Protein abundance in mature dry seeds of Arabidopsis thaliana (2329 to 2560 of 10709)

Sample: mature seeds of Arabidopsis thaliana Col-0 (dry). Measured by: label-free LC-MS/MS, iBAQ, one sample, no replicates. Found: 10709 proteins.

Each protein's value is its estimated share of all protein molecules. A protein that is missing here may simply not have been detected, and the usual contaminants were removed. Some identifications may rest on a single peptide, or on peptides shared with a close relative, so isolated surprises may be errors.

• LOX5 (Linoleate 9S-lipoxygenase 5) [27 ppm]
• ChlADR2 (NADPH-dependent aldehyde reductase 2, chloroplastic) [27 ppm]
• At5g03610 (GDSL esterase/lipase At5g03610) [27 ppm]
• MTK (Methylthioribose kinase) [27 ppm]
• AT5G62350 [27 ppm]
• NBP35 (Cytosolic Fe-S cluster assembly factor NBP35) [27 ppm]
• At2g45990 (Ribosomal RNA small subunit methyltransferase G) [27 ppm]
• ACBP4 (Acyl-CoA-binding domain-containing protein 4) [27 ppm]
• LPR2 (Multicopper oxidase LPR2) [27 ppm]
• CID10 (Polyadenylate-binding protein-interacting protein 10) [27 ppm]
• AT5G59613 [27 ppm]
• KELP (RNA polymerase II transcriptional coactivator KELP) [27 ppm]
• At2g21390 (Coatomer subunit alpha-2) [27 ppm]
• DIT2-1 (Dicarboxylate transporter 2.1, chloroplastic) [27 ppm]
• SMB [27 ppm]
• At5g54240 (Uncharacterized protein At5g54240) [27 ppm]
• SRT2 (NAD-dependent protein deacylase SRT2) [27 ppm]
• CSN5A (COP9 signalosome complex subunit 5a) [27 ppm]
• SH3P2 (SH3 domain-containing protein 2) [27 ppm]
• FER (Receptor-like protein kinase FERONIA) [27 ppm]
• At1g60730 (Probable aldo-keto reductase 5) [27 ppm]
• ARF3 (ADP-ribosylation factor 3) [27 ppm]
• MMT1 (Methionine S-methyltransferase) [27 ppm]
• At3g17130 (Plant invertase/pectin methylesterase inhibitor superfamily protein) [27 ppm]
• UROS (Uroporphyrinogen-III synthase, chloroplastic) [27 ppm]
• At4g09040 (Uncharacterized protein AT4g09040) [27 ppm]
• LYSA2 (Diaminopimelate decarboxylase 2, chloroplastic) [27 ppm]
• EIF4B1 (Eukaryotic translation initiation factor 4B1) [27 ppm]
• CSN3 (COP9 signalosome complex subunit 3) [27 ppm]
• BETAB-AD (Beta-adaptin-like protein B) [27 ppm]
• At1g16560 (Post-GPI attachment to proteins factor 3) [26 ppm]
• DPE1 (4-alpha-glucanotransferase DPE1, chloroplastic/amyloplastic) [26 ppm]
• AT1G15140 [26 ppm]
• CpNIFS3 (Probable L-cysteine desulfhydrase, chloroplastic) [26 ppm]
• At1g56660 (Uncharacterized protein) [26 ppm]
• MPC4 (Mitochondrial pyruvate carrier 4) [26 ppm]
• SE (Serrate RNA effector molecule) [26 ppm]
• COX19-2 [26 ppm]
• SAM1 (S-adenosylmethionine synthase 1) [26 ppm]
• At5g20060 (Alpha/beta-Hydrolases superfamily protein) [26 ppm]
• PURA (Adenylosuccinate synthetase, chloroplastic) [26 ppm]
• At4g16180 (Uncharacterized protein) [26 ppm]
• HP30-2 (Chloroplastic import inner membrane translocase subunit HP30-2) [26 ppm]
• HXK2 (Hexokinase-2) [26 ppm]
• JAL35 (Jacalin-related lectin 35) [26 ppm]
• CPK3 (Calcium-dependent protein kinase 3) [26 ppm]
• PLR3 (Probable pinoresinol-lariciresinol reductase 3) [26 ppm]
• At4g33360 (Uncharacterized protein At4g33360) [26 ppm]
• CHC1 (Clathrin heavy chain 1) [26 ppm]
• EX2 (Protein EXECUTER 2, chloroplastic) [26 ppm]
• PDX2 (Probable pyridoxal 5'-phosphate synthase subunit PDX2) [26 ppm]
• UFD1 [26 ppm]
• At5g54750 (Trafficking protein particle complex subunit) [26 ppm]
• UGT76E12 (Flavonol 3-O-glucosyltransferase UGT76E12) [26 ppm]
• SCAMP3 (Secretory carrier-associated membrane protein 3) [26 ppm]
• CEP1 (KDEL-tailed cysteine endopeptidase CEP1) [26 ppm]
• At2g44260 (DUF946 family protein (DUF946)) [26 ppm]
• PMRT15 (Protein arginine N-methyltransferase 1.5) [26 ppm]
• CSLC6 (Probable xyloglucan glycosyltransferase 6) [26 ppm]
• At5g64270 (Nuclear protein-like) [26 ppm]
• PEN6 (Seco-amyrin synthase) [26 ppm]
• AOC1 (Allene oxide cyclase 1, chloroplastic) [26 ppm]
• SKS2 (Monocopper oxidase-like protein SKS2) [26 ppm]
• AKR4C10 (Aldo-keto reductase family 4 member C10) [26 ppm]
• UGGT (UDP-glucose:glycoprotein glucosyltransferase) [26 ppm]
• VHA-F (V-type proton ATPase subunit F) [26 ppm]
• SH3P1 (SH3 domain-containing protein 1) [26 ppm]
• EMB3004 (Bifunctional 3-dehydroquinate dehydratase/shikimate dehydrogenase, chloroplastic) [26 ppm]
• ACC1 (Acetyl-CoA carboxylase 1) [26 ppm]
• MSRB2 (Peptide methionine sulfoxide reductase B2, chloroplastic) [26 ppm]
• COX6A (Cytochrome c oxidase subunit 6a, mitochondrial) [26 ppm]
• At3g04710 ((thale cress) hypothetical protein) [26 ppm]
• RTNLB3 (Reticulon-like protein B3) [26 ppm]
• At4g28740 (LOW PSII ACCUMULATION-like protein) [26 ppm]
• PSRP2 (Small ribosomal subunit protein cS22) [26 ppm]
• ALT3 (Acyl-acyl carrier protein thioesterase ATL3, chloroplastic) [26 ppm]
• GSTT3 (Glutathione S-transferase T3) [26 ppm]
• NUP50A (Nuclear pore complex protein NUP50A) [26 ppm]
• P5CSB (Delta-1-pyrroline-5-carboxylate synthase B) [26 ppm]
• At5g01750 (Protein LURP-one-related 15) [26 ppm]
• PUMY (Pseudouridine-5'-phosphate glycosidase) [26 ppm]
• MTV1 (Protein MODIFIED TRANSPORT TO THE VACUOLE 1) [26 ppm]
• GLT1 (Glutamate synthase 1 [NADH], chloroplastic) [26 ppm]
• G6PD2 (Glucose-6-phosphate 1-dehydrogenase 2, chloroplastic) [26 ppm]
• CCT6A (T-complex protein 1 subunit zeta 1) [26 ppm]
• At5g13360 (Auxin-responsive GH3 family protein) [26 ppm]
• At2g16940 (At2g16940) [26 ppm]
• COX5B-2 (Cytochrome c oxidase subunit 5b-2, mitochondrial) [26 ppm]
• SG1 (protein SLOW GREEN 1, chloroplastic) [26 ppm]
• FOLD4 (Bifunctional protein FolD 4, chloroplastic) [25 ppm]
• MSRA3 (Peptide methionine sulfoxide reductase A3) [25 ppm]
• APS2 (ATP sulfurylase 2) [25 ppm]
• AT3G61540 [25 ppm]
• WDR26 (WD repeat-containing protein 26 homolog) [25 ppm]
• PDX11 (Pyridoxal 5'-phosphate synthase subunit PDX1.1) [25 ppm]
• At5g42290 (Uncharacterized protein) [25 ppm]
• At3g18790 ((thale cress) hypothetical protein) [25 ppm]
• RABF2B (Ras-related protein RABF2b) [25 ppm]
• SRK2A (Serine/threonine-protein kinase SRK2A) [25 ppm]
• GRXS16 (Bifunctional monothiol glutaredoxin-S16, chloroplastic) [25 ppm]
• At1g55090 (Glutamine-dependent NAD(+) synthetase) [25 ppm]
• TRE1 (Trehalase) [25 ppm]
• RPS26C (Small ribosomal subunit protein eS26x) [25 ppm]
• At1g14450 (NADH dehydrogenase [ubiquinone] 1 beta subcomplex subunit 3-B) [25 ppm]
• At1g79010 (NADH dehydrogenase [ubiquinone] iron-sulfur protein 8-A, mitochondrial) [25 ppm]
• At1g27090 ((thale cress) hypothetical protein) [25 ppm]
• At1g70570 (Anthranilate phosphoribosyltransferase) [25 ppm]
• FATA (Oleoyl-acyl carrier protein thioesterase 1, chloroplastic) [25 ppm]
• AAE1 (Butanoate--CoA ligase AAE1) [25 ppm]
• PFD1 (Prefoldin subunit 1) [25 ppm]
• At1g65020 (At1g65020) [25 ppm]
• TPK1 (Thiamine pyrophosphokinase 1) [25 ppm]
• CLPR1 (ATP-dependent Clp protease proteolytic subunit-related protein 1, chloroplastic) [25 ppm]
• TFCB (Tubulin-folding cofactor B) [25 ppm]
• PUR7 (Phosphoribosylaminoimidazole-succinocarboxamide synthase, chloroplastic) [25 ppm]
• GSA2 (Glutamate-1-semialdehyde 2,1-aminomutase 2, chloroplastic) [25 ppm]
• AT4G29520 [25 ppm]
• SUMO2 (Small ubiquitin-related modifier 2) [25 ppm]
• PIRL9 (Plant intracellular Ras-group-related LRR protein 9) [25 ppm]
• AT5G57790 [25 ppm]
• ALDH2B7 (Aldehyde dehydrogenase family 2 member B7, mitochondrial) [25 ppm]
• VIP1 (Transcription factor VIP1) [25 ppm]
• PER55 (Peroxidase 55) [25 ppm]
• CYP28 (Peptidyl-prolyl cis-trans isomerase CYP28, chloroplastic) [25 ppm]
• AT5G05520 [25 ppm]
• RPS21B (Small ribosomal subunit protein eS21z) [25 ppm]
• HMT-2 (Homocysteine S-methyltransferase 2) [25 ppm]
• At2g31725 ((thale cress) hypothetical protein) [25 ppm]
• GSTL3 (Glutathione S-transferase L3) [25 ppm]
• At2g01190 (AT2G01190 protein) [25 ppm]
• At3g48140 ((thale cress) hypothetical protein) [25 ppm]
• RPS15D (Small ribosomal subunit protein uS19x) [25 ppm]
• At4g17085 (Membrane lipoprotein) [25 ppm]
• At5g38760 (Stress-induced protein KIN2-like) [25 ppm]
• EIF(ISO)4E (Eukaryotic translation initiation factor isoform 4E) [25 ppm]
• At5g67290 (Uncharacterized protein At5g67290) [25 ppm]
• PFK5 (ATP-dependent 6-phosphofructokinase 5, chloroplastic) [25 ppm]
• KIN10 (SNF1-related protein kinase catalytic subunit alpha KIN10) [25 ppm]
• SPPA (Serine protease SPPA, chloroplastic) [24 ppm]
• At1g23440 ((thale cress) hypothetical protein) [24 ppm]
• U2AF35A (Splicing factor U2af small subunit A) [24 ppm]
• CBSDUF6 (DUF21 domain-containing protein At4g33700) [24 ppm]
• RPL35AB (Large ribosomal subunit protein eL33z) [24 ppm]
• At1g31730 (AP-4 complex subunit epsilon) [24 ppm]
• RLP29 (Receptor like protein 29) [24 ppm]
• At3g10250 (Histidine-tRNA ligase) [24 ppm]
• At1g09870 (Multiple inositol polyphosphate phosphatase 1) [24 ppm]
• At3g54760 (Dentin sialophosphoprotein-like protein) [24 ppm]
• RPT4B (26S proteasome regulatory subunit S10B homolog B) [24 ppm]
• At3g59500 (Integral membrane HRF1 family protein) [24 ppm]
• AHL25 (AT-hook motif nuclear-localized protein 25) [24 ppm]
• At5g64380 (fructose-bisphosphatase) [24 ppm]
• At2g44790 (Uclacyanin-2) [24 ppm]
• At5g25770 (Alpha/beta-Hydrolases superfamily protein) [24 ppm]
• At2g24440 ((thale cress) hypothetical protein) [24 ppm]
• MIC10 (MICOS complex subunit MIC10) [24 ppm]
• RSZ22A (Serine/arginine-rich splicing factor RSZ22A) [24 ppm]
• AT5G57860 [24 ppm]
• At5g35995 (F-box/LRR-repeat protein At5g35995) [24 ppm]
• SCPL34 (Serine carboxypeptidase-like 34) [24 ppm]
• At4g33640 (Costars family protein At4g33640) [24 ppm]
• SEC24B (Protein transport protein SEC24 B) [24 ppm]
• At5g14910 (AT5g14910/F2G14_30) [24 ppm]
• UPL2 (E3 ubiquitin-protein ligase UPL2) [24 ppm]
• At2g18050 ((thale cress) hypothetical protein) [24 ppm]
• RPL10 (Large ribosomal subunit protein uL10c) [24 ppm]
• SSL4 (Protein STRICTOSIDINE SYNTHASE-LIKE 4) [24 ppm]
• SCPL5 (Serine carboxypeptidase-like 5) [24 ppm]
• PUR5 (Phosphoribosylformylglycinamidine cyclo-ligase, chloroplastic) [24 ppm]
• NHL3 (NDR1/HIN1-like protein 3) [24 ppm]
• PLDALPHA4 (Phospholipase D alpha 4) [24 ppm]
• PAHX (Phytanoyl-CoA dioxygenase) [24 ppm]
• CPN10-2 (10 kDa chaperonin 2, chloroplastic) [24 ppm]
• At1g52670 ((thale cress) hypothetical protein) [24 ppm]
• RS2Z33 (Serine/arginine-rich splicing factor RS2Z33) [24 ppm]
• PRS5 (Ribose-phosphate pyrophosphokinase 5, chloroplastic) [24 ppm]
• TIM44-2 (Mitochondrial import inner membrane translocase subunit TIM44-2) [24 ppm]
• At2g20690 (Riboflavin synthase) [24 ppm]
• At4g10100 (Molybdopterin synthase sulfur carrier subunit) [24 ppm]
• ASNAP2 (Alpha-soluble NSF attachment protein 2) [24 ppm]
• RPL19B (Large ribosomal subunit protein eL19z) [24 ppm]
• NUP98A (Nuclear pore complex protein NUP98A) [24 ppm]
• ACP4 (Acyl carrier protein 4, chloroplastic) [24 ppm]
• ABCF4 (ABC transporter F family member 4) [24 ppm]
• EXPA4 (Expansin-A4) [24 ppm]
• CXE12 (Probable carboxylesterase 12) [23 ppm]
• emb2734 [23 ppm]
• At5g52580 (TBC1 domain family member 15) [23 ppm]
• FUM2 (Fumarate hydratase 2) [23 ppm]
• ALY4 (THO complex subunit 4D) [23 ppm]
• TUBG1 (Tubulin gamma-1 chain) [23 ppm]
• PAD2 (Proteasome subunit alpha type-7-B) [23 ppm]
• PRA1D (PRA1 family protein D) [23 ppm]
• HEL (Hevein-like preproprotein) [23 ppm]
• DOGL2 (Protein DOG1-like 2) [23 ppm]
• GASA10 (Gibberellin-regulated protein 10) [23 ppm]
• At1g12010 (1-aminocyclopropane-1-carboxylate oxidase 3) [23 ppm]
• CYP76C1 (Cytochrome P450 76C1) [23 ppm]
• AAE2 (Isovalerate--CoA ligase AAE2) [23 ppm]
• AT3G05000 [23 ppm]
• LHCA1 (Chlorophyll a-b binding protein 6, chloroplastic) [23 ppm]
• BGAL9 (Beta-galactosidase 9) [23 ppm]
• PER31 (Peroxidase 31) [23 ppm]
• At5g66150 (Probable alpha-mannosidase At5g66150) [23 ppm]
• NUDT1 (Nudix hydrolase 1) [23 ppm]
• At1g29470 (Probable methyltransferase PMT24) [23 ppm]
• BAN (Anthocyanidin reductase) [23 ppm]
• At3g08860 (Alanine--glyoxylate aminotransferase 2 homolog 3, mitochondrial) [23 ppm]
• DHS2 (Phospho-2-dehydro-3-deoxyheptonate aldolase 2, chloroplastic) [23 ppm]
• PCK2 (Phosphoenolpyruvate carboxykinase (ATP) 2) [23 ppm]
• At5g04420 (Acyl-CoA-binding domain-containing protein) [23 ppm]
• GC6 (Golgin candidate 6) [23 ppm]
• WIN1 (Acetylornithine aminotransferase, chloroplastic/mitochondrial) [23 ppm]
• TAT (Tyrosine aminotransferase) [23 ppm]
• CRWN4 (Protein CROWDED NUCLEI 4) [23 ppm]
• PRA1B3 (PRA1 family protein B3) [23 ppm]
• NOI4 (Protein NOI4) [23 ppm]
• At4g29490 (Xaa-Pro dipeptidase) [23 ppm]
• ACS (Acetyl-coenzyme A synthetase, chloroplastic/glyoxysomal) [23 ppm]
• AHL15 (AT-hook motif nuclear-localized protein 15) [23 ppm]
• HLB1 (Protein HLB1) [23 ppm]
• At1g29370 (GBF-interacting protein 1 N-terminal domain-containing protein) [23 ppm]
• At3g02880 (Probable inactive receptor kinase At3g02880) [23 ppm]
• EXL3 (Protein EXORDIUM-like 3) [23 ppm]
• CYTC-2 (Cytochrome c-2) [23 ppm]
• At2g35040 (MGS-like domain-containing protein) [23 ppm]
• AT5G65760 [23 ppm]
• TMN11 (Transmembrane 9 superfamily member 11) [23 ppm]
• PAPP5 (Serine/threonine-protein phosphatase 5) [23 ppm]
• SYT5 (Synaptotagmin-5) [23 ppm]
• RPL11 (Large ribosomal subunit protein uL11c) [23 ppm]
• At4g19150 (Ankyrin repeat family protein) [23 ppm]